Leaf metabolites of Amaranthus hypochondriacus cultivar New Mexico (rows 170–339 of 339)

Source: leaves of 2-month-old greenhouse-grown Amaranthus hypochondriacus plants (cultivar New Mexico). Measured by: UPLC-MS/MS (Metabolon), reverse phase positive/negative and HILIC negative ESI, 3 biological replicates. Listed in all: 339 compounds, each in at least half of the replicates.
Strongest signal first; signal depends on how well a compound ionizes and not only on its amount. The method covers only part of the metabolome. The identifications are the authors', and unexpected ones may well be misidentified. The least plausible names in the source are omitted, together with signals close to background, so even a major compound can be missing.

rank	molecule
170	N-Carbamoylputrescine
171	2-Amino-4-cyanobutanoic acid
172	Riboflavin
173	N-Acetylhistamine
174	gamma-Glu-Ala
175	5'-Deoxy-5'-(methylsulfinyl)adenosine
176	Xanthine
177	Gly-Pro
178	Aconitic acid
179	Ferulic acid
180	LPC 18:2 (tentative)
181	Ribitol
182	Gulonic acid (tentative)
183	Galactinol
184	Kaempferol 3-O-glucoside or Kaempferol 3-O-galactoside
185	PC 16:1_18:3 (tentative)
186	Tyrosine
187	Phenylpyruvic acid
188	N-Acetylputrescine
189	beta-Cryptoxanthin
190	Glycerol
191	Cysteine
192	Glycerophosphoserine (tentative)
193	Glutathione disulfide
194	Uric acid
195	FA 18:3
196	Pro-Ala
197	Ribulose or Xylulose
198	Glycolic acid
199	Maltose
200	Dehydroascorbic acid
201	Phytosphingosine
202	PA 18:2_18:3 (tentative)
203	Cytosine
204	Histidine
205	Phenethylamine
206	3-Methyl-2-oxobutanoic acid
207	Nicotinic acid
208	S-Adenosylmethionine
209	1-Methylhistidine
210	3-Methyl-2-oxovaleric acid
211	LPC 18:2
212	N-Acetylserine
213	N-Methylproline
214	PA 16:0_18:3 (tentative)
215	Orotic acid
216	Ketoleucine
217	gamma-Glu-Val
218	LPE 16:0
219	4-Hydroxycinnamic acid
220	LPC 18:1
221	Glutaric acid
222	Quinolinic acid
223	UMP
224	2-Methylcitric acid or Homocitric acid
225	LPG 16:0 (tentative)
226	N-Formylanthranilic acid
227	Imidazolelactic acid
228	3-Phosphoglyceric acid
229	gamma-Glu-Cys
230	Pantothenic acid
231	PA 18:3_18:3 (tentative)
232	N-Acetylaspartic acid
233	Pro-Gly
234	DGMG 18:3 (tentative)
235	3-Ureidopropionic acid
236	Homoserine
237	3-Hydroxybenzoic acid
238	Salicylic acid
239	Inosine
240	1-Methyl-4-imidazoleacetic acid
241	Anthranilic acid
242	N1-Acetylspermidine or N8-Acetylspermidine
243	Pi-Methylimidazoleacetic acid
244	N6-Methyllysine
245	Glycerol 3-phosphate
246	Dihydroorotic acid
247	Maleic acid
248	LPC 18:3 (tentative)
249	DG 34:3 (tentative)
250	Heptadecanoic acid
251	NAD+
252	Pro-Pro
253	Cysteine-glutathione disulfide
254	2-Oxoarginine (tentative)
255	4-Acetamidobutanoic acid
256	3-Aminoisobutyric acid
257	Xylose
258	LPE 18:2 (tentative)
259	Allantoic acid
260	13-HODE or 9-HODE
261	Arabitol or Xylitol
262	Pentadecanoic acid
263	N6-Carbamoylthreonyladenosine
264	Gentisic acid
265	N-Monomethylarginine
266	Deoxyadenosine
267	Fructoselysine
268	N-Acetylglucosaminylasparagine
269	LPC 18:0
270	FMN
271	DG 16:0_18:1 (tentative)
272	5-Methylthioribose (tentative)
273	FA 20:1;DC (tentative)
274	Xanthosine
275	PC 16:0_18:2;O (tentative)
276	7-Methylguanine
277	N-Acetylhistidine
278	Stigmasterol
279	Vanillin
280	S-Adenosylhomocysteine
281	N-Acetyltyrosine
282	PE 16:0_16:1 (tentative)
283	DGDG 16:3_18:3
284	Stachydrine
285	4-Hydroxyphenylpyruvic acid
286	4-Hydroxybutyric acid
287	3-Hydroxycinnamic acid
288	Gly-Val
289	N-Acetylglutamine
290	S-Methylglutathione
291	Maltitol or Lactitol or Cellobiitol or Palatinitol
292	Pyridoxamine 5'-phosphate
293	N6-Acetyllysine
294	2'-O-Methylcytidine
295	1,5-Anhydroglucitol
296	Hypoxanthine
297	LPG 18:3 (tentative)
298	Azelaic acid
299	Abscisic acid
300	Suberic acid
301	2-Hydroxyglutaric acid
302	Sphinganine
303	3-(3-Amino-3-carboxypropyl)uridine (tentative)
304	Indole-3-carboxaldehyde
305	Methionine sulfone
306	Octadecenedioic acid
307	SQMG 18:3 (tentative)
308	gamma-Glu-Glu
309	N-Acetylisoleucine
310	Cysteinesulfinic acid
311	Thioproline
312	gamma-Glu-Ile (tentative)
313	N-Acetylmethionine sulfoxide
314	Spermidine
315	Asp-Asp
316	3-Amino-2-piperidone
317	LPE 18:1
318	Argininosuccinic acid
319	S-Methylcysteine
320	N-Acetylphenylalanine
321	Sedoheptulose 7-phosphate
322	Cytidine 2',3'-cyclic phosphate
323	3-Methylcytidine
324	Serotonin
325	Leu-Gly
326	Oleoyl ethanolamide
327	Thymidine
328	Pseudouridine
329	Dihydrouridine
330	Tartaric acid
331	N6-Methyladenosine
332	Ethanolamine
333	N-Acetylleucine
334	Jasmonic acid
335	Ile-Gly
336	N-Acetylmethionine
337	LPG 18:2 (tentative)
338	Phosphoenolpyruvic acid
339	Oxindole-3-acetic acid